**TG 22:6_36:1**

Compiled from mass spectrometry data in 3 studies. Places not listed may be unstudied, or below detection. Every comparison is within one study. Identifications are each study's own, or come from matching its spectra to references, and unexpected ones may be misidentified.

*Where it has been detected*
• 786-O xenograft tumor (Homo sapiens with Mus musculus) [1 study]
• breast cancer cell lines (Homo sapiens) [1 study]
• EO771 cells (Mus musculus) [1 study]

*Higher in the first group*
• palmitoleic acid (5 µM, 2 days) vs DMSO, in mouse EO771 breast cancer cells: 3.3× (n=3)